Small-molecule contents of the dorsolateral prostate of wild-type FVB mice on a control diet (1 to 274 of 548)

Dorsolateral prostate lobes were dissected from wild-type male FVB mice aged 24 weeks. The mice had eaten a purified low-fat (10% of calories from fat) control diet for 21 weeks. The tissue was profiled by untargeted liquid chromatography–tandem mass spectrometry covering polar metabolites and lipids. These animals serve as the normal-gland reference for a study of c-MYC-driven prostate cancer and high-fat feeding.

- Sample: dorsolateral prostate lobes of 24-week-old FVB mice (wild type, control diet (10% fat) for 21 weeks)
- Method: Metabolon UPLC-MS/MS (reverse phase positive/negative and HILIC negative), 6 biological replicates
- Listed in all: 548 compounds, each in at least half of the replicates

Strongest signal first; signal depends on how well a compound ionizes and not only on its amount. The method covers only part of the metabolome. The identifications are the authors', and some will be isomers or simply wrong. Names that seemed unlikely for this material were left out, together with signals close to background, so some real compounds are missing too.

- Phosphocholine
- Creatine
- Glycerophosphocholine
- Choline
- Glutamic acid
- PC 16:0_20:4
- CAR 2:0
- PC 16:0_18:1
- SM 34:1;O2
- PC 16:0_18:2
- Threonic acid
- Proline
- Fructose
- Citric acid
- Glycerophosphoinositol (tentative)
- Adenosine
- Stearic acid
- Alanine
- Lysine
- Palmitic acid
- Arginine
- Leucine
- Glycerophosphoserine (tentative)
- Carnitine
- Isoleucine
- Phenylalanine
- Glycerophosphoglycerol
- Glycine
- Phosphate
- Methionine
- Aspartic acid
- PC 16:0_20:3 (tentative)
- PC 16:0_16:0
- PC 18:1_18:1
- Betaine
- Nicotinamide
- PC 18:0_20:4
- Orotic acid
- PC 18:1_18:2 (tentative)
- Threonine
- Valine
- Methyl phosphate
- Mannitol or Sorbitol
- Taurine
- Hypotaurine
- PC 16:0_22:6
- PC 16:0_16:1 (tentative)
- Glyceric acid
- Cholesterol
- PE P-16:0/20:4 (tentative)
- Glutamine
- PC P-16:0/20:4 (tentative)
- Thioproline
- Isocitric acid
- PC 18:0_18:1
- Creatinine
- Oleic acid or Vaccenic acid
- Inosine
- Tyrosine
- SM 18:1;O2/24:1 or SM 18:2;O2/24:0 (tentative)
- LPC 16:0
- Serine
- alpha-Tocopherol
- Asparagine
- Citrulline
- SM 18:1;O2/16:0;O
- Cytidine
- PE P-16:0/18:1 (tentative)
- Xanthine
- Tryptophan
- PE 18:0_20:4
- Glucose
- Cysteine
- myo-Inositol
- SM 18:1;O2/18:0
- Orotidine
- Malonic acid
- Ascorbic acid
- PE 16:0_20:4 (tentative)
- Arabonic acid or Xylonic acid
- N-Acetylglucosamine or N-Acetylgalactosamine
- PE P-18:0/20:4 (tentative)
- Fumaric acid
- PS 18:0_18:1
- 5-Aminovaleric acid betaine
- Glycerophosphoethanolamine
- PE 18:1_20:4 (tentative)
- PE P-18:1/18:1 (tentative)
- CAR 3:0
- Hydroxyproline
- PS 18:0_20:4
- Arachidonic acid
- LPC 18:0
- Succinic acid
- PC 18:1_22:6 (tentative)
- beta-Citrylglutamic acid
- Erythronic acid (tentative)
- PC 16:1_18:2 (tentative)
- Cystine
- Malic acid
- PC 18:2_20:4 (tentative)
- Cysteine-glutathione disulfide
- Glycerol 3-phosphate
- CAR 4:0
- AMP
- SM 33:1;O2 (tentative)
- Spermidine
- Lactic acid
- Aconitic acid
- Linoleic acid
- Carnosine
- PC 14:0_16:0
- PE 16:0_22:6 (tentative)
- PC 18:2_18:2
- SM 42:3;O2 (tentative)
- Uridine
- FA 20:1
- PC 18:0_22:6
- Adenine
- N6,N6,N6-Trimethyllysine
- CAR 16:0
- PC P-16:0/18:1 (tentative)
- SM 38:1;O2 (tentative)
- gamma-Glu-Gly
- gamma-Glu-Glu
- LPC 18:1
- PS 16:0_18:1
- Urea
- PE 18:1_22:6 (tentative)
- Phosphoethanolamine
- N-Acetylaspartic acid
- MG 16:0
- PE 16:0_18:1
- Pipecolic acid
- gamma-Glu-Gln
- CAR 4:0;OH
- PC 16:0_18:0
- Palmitoleic acid
- CMP
- Deoxycarnitine
- SM 18:0;O2/16:0 (tentative)
- Guanosine
- SM 18:1;O2/22:0 (tentative)
- Pyroglutamic acid
- Succinylcarnitine
- Docosahexaenoic acid
- Ornithine
- Glutathione disulfide
- PE 18:0_22:6 (tentative)
- Hypoxanthine
- Pentadecanoic acid
- PE 18:1_18:2 (tentative)
- MG 18:1
- CAR 18:1
- 3-Hydroxyisovalerylcarnitine
- 5'-Methylthioadenosine
- SM 18:2;O2/16:0 or SM 18:1;O2/16:1 (tentative)
- Acetylcholine
- PG 16:0_18:1
- Anserine
- Histamine
- PE 16:0_18:2
- FA 20:3
- N-Acetylneuraminic acid
- Mannose
- SM 18:1;O2/22:1 or SM 18:2;O2/22:0 or SM 16:1;O2/24:1 (tentative)
- PI 18:0_20:4
- Guanine
- PC P-16:0/18:2 (tentative)
- Allantoin
- Thiamine monophosphate
- PC 14:0_20:4 (tentative)
- MG 18:2
- Ribose 1-phosphate
- PC P-16:0/16:0 (tentative)
- Pantothenic acid
- PI 16:0_20:4 (tentative)
- PE P-16:0/18:2 (tentative)
- SM 18:1;O2/24:0
- Ribulonic acid or Xylulonic acid or Lyxonic acid (tentative)
- FA 22:4
- SM 18:1;O2/14:0 or SM 16:1;O2/16:0 (tentative)
- Sedoheptulose
- Arachidic acid
- SM 18:1;O2/18:1 or SM 18:2;O2/18:0
- PE P-18:0/18:1
- Erythritol
- UDP-glucose
- DG 18:0_20:4 (tentative)
- Sulfate (tentative)
- Prostaglandin E2
- Histidine
- DG 16:0_20:4 (tentative)
- epsilon-(gamma-Glutamyl)lysine
- HexCer 18:1;O2/16:0
- Cystathionine
- 3-Methylhistidine
- Trimethylamine N-oxide
- CAR 18:0
- SM 38:2;O2 (tentative)
- Cer 18:1;O2/16:0
- PE 18:0_18:1
- SM 41:2;O2 (tentative)
- Galactosylhydroxylysine
- SM 35:1;O2
- CAR 14:0
- MG 20:4
- LPE 18:0
- Cys-Gly
- Inositol 1-phosphate
- Uracil
- Spermine
- LPE 16:0
- LPE 18:1
- CDP-choline
- Guanidoacetic acid
- LPC 18:2
- 2-Oxoglutaric acid
- Pyridoxal
- Urocanic acid
- FA 22:5
- FA 22:1
- CAR 20:4
- Thiamine
- Dehydroascorbic acid
- LPE P-16:0 (tentative)
- p-Cresol sulfate
- Gulonic acid (tentative)
- CAR 5:0
- Arabitol or Xylitol
- CAR 16:1 (tentative)
- GMP
- PC P-16:0/16:1 (tentative)
- Phenol sulfate
- Glucose 6-phosphate
- 2'-CMP or 3'-CMP
- 1-Methyladenosine
- Dihydroorotic acid
- 2-Hydroxypalmitic acid
- 1-Ribosylimidazoleacetic acid (tentative)
- 13-HODE or 9-HODE
- S-Adenosylmethionine
- CAR 6:0
- Sphingosine
- Ergothioneine
- DG 18:1_20:4 (tentative)
- LPE 20:4 (tentative)
- ADP
- Tartaric acid
- SM 18:1;O2/23:0 (tentative)
- 1-Methyl-4-imidazoleacetic acid
- UDP-galactose
- 3-Methylcytidine
- gamma-Glu-Thr
- Dimethylglycine
- 2,4-Dihydroxybutanoic acid
- Ethylmalonic acid
- N-Acetylalanine
- N6-Carboxymethyllysine
- SM 37:1;O2 (tentative)
- LPE P-18:1 (tentative)
- Fructoselysine
- Nicotinamide riboside
- MG 20:3
- Imidazoleacetic acid
- Methionine sulfoxide
- 3-Hydroxybutyric acid
- 1-Methylnicotinamide
- Ribonic acid
- Imidazolelactic acid
- CAR 18:2 (tentative)
- gamma-Glu-Val
- Indoxyl sulfate
- Phenylacetylglycine

Choline metabolites (phosphocholine, glycerophosphocholine and choline) and creatine give the strongest signals, as is typical of glandular epithelium with active membrane turnover. Citrate and fructose, characteristic components of prostatic and seminal secretions, are also among the stronger signals, so part of the profile comes from luminal secretion rather than cells alone. Signal strength depends on how well each compound ionizes, so ranks across chemical classes are only a rough guide to amount.